Title: Fecal metabolites in functional constipation compared with healthy adults (HILIC LC-MS, positive mode)

Stool from adults with functional constipation, collected before any Spirulina treatment, was compared with stool from healthy adults recruited over the same period. Functional constipation is a chronic disorder of infrequent or difficult bowel movements without a structural cause. Polar fecal metabolites were measured by untargeted HILIC LC-MS in positive ion mode.

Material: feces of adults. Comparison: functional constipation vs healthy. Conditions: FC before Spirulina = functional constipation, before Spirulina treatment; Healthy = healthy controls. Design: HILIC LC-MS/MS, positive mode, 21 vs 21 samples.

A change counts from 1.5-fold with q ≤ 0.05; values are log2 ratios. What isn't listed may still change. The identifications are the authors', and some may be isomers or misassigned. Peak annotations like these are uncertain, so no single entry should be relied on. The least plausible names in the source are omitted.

Of 133 compounds compared, 2 were higher and 3 lower in “FC before Spirulina” than in “Healthy”.

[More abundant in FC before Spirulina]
compound	log2_fold_change	consistent_replicates	q
LPE 16:1	+2.0	21/21	0.0004
Trp-Val	+0.8	18/21	0.02

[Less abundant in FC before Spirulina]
compound	log2_fold_change	consistent_replicates	q
Methionine sulfoxide	-1.4	18/21	0.02
Lys-Pro	-1.2	19/21	0.02
Phe-Pro	-0.9	20/21	0.02

LPE 16:1 is higher in constipation, while methionine sulfoxide and the proline-containing dipeptides Lys-Pro and Phe-Pro are lower. Patients and controls are different people, so diet and medication may contribute.